**Raphidocelis subcapitata metabolites after 24 h of 784 µg/L sertraline versus solvent control**

Sertraline, a selective serotonin reuptake inhibitor antidepressant, is a common contaminant of urban waters. It has been reported to cause chlorosis in the green microalga Raphidocelis subcapitata. Cultures were exposed to 784 µg/L sertraline hydrochloride or to 0.01% DMSO solvent for 24 h under constant light, and whole well contents were profiled by untargeted LC-MS.

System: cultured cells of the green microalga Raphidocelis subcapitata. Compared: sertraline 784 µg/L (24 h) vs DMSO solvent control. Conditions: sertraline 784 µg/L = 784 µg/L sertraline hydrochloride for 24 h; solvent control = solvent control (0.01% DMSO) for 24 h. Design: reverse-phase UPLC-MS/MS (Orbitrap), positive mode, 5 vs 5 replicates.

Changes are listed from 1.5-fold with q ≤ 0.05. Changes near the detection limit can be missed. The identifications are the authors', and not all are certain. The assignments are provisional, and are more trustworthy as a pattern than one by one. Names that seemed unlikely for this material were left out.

Of 15 compounds tested, 1 was higher and 2 lower in “sertraline 784 µg/L” than in “solvent control”.

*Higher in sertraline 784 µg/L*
Metabolite	Fold	Same direction in	q
Tryptophan	1.6×	5/5	0.0002

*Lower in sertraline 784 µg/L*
Molecule	Fold	Same direction in	q
LPE 16:2	2.4×	4/4	0.002
gamma-Glu-Tyr	1.5×	5/5	0.002

A few metabolites pass the test, all with modest shifts. Tryptophan rises, while the lysophospholipid LPE 16:2 and gamma-glutamyl-tyrosine fall.